**13-HDoHE**

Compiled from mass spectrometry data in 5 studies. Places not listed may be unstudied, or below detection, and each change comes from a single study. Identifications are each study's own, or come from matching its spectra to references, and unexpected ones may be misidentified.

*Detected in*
blood serum (Mus musculus) [2 studies]
colon (Mus musculus) [1 study]
blood plasma (Mus musculus) [1 study]
bronchoalveolar lavage fluid (Mus musculus) [1 study]
bronchoalveolar lavage fluid (Mus musculus with Influenza A virus) [1 study]

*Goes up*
bronchoalveolar lavage fluid of C57BL/6 mice; influenza PR8 infection, 200 PFU (day 7) vs mock: 3.1x (n=10)
bronchoalveolar lavage fluid of C57BL/6 mice; influenza PR8 infection (19 days) vs mock (PBS, 19 days): 2.9x (n=4)
bronchoalveolar lavage fluid of C57BL/6 mice; influenza PR8 infection (6 days) vs mock (PBS, 19 days): 13x (n=4)
bronchoalveolar lavage fluid of C57BL/6 mice; influenza PR8 infection (9 days) vs mock (PBS, 19 days): 15x (n=4)
bronchoalveolar lavage fluid of C57BL/6 mice; influenza PR8 infection (11 days) vs mock (PBS, 19 days): 9.4x (n=4)
bronchoalveolar lavage fluid of C57BL/6 mice; influenza PR8 infection (13 days) vs mock (PBS, 19 days): 5.5x (n=3)
bronchoalveolar lavage fluid of C57BL/6 mice; influenza PR8 infection (day 3) vs PBS mock: 2.5x (n=5)
bronchoalveolar lavage fluid of C57BL/6 mice; influenza PR8 infection (day 6) vs PBS mock: 6.8x (n=5)
bronchoalveolar lavage fluid of C57BL/6 mice; influenza PR8 infection (day 9) vs PBS mock: 11x (n=5)
bronchoalveolar lavage fluid of C57BL/6 mice; influenza PR8 infection (day 11) vs PBS mock (day 11): 3.7x (n=5)
bronchoalveolar lavage fluid of C57BL/6 mice; influenza X31 day 3 vs mock (PBS, day 13): 3.6x (n=4)
bronchoalveolar lavage fluid of C57BL/6 mice; influenza X31 day 5 vs mock (PBS, day 13): 4x (n=4)
bronchoalveolar lavage fluid of C57BL/6 mice; influenza X31 day 7 vs mock (PBS, day 13): 6.7x (n=4)
bronchoalveolar lavage fluid of C57BL/6 mice; influenza X31 day 10 vs mock (PBS, day 13): 2.5x (n=4); this study has 4 more such comparisons